DG 34:4

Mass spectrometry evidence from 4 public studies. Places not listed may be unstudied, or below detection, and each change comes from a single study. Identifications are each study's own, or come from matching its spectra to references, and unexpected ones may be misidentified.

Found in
* breast milk (Homo sapiens)	1 study
* blood plasma (Homo sapiens)	1 study
* gastrocnemius muscle (Mus musculus)	1 study

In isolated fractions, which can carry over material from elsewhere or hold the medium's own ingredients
* hepatocytes, lipid droplets (Mus musculus)	1 study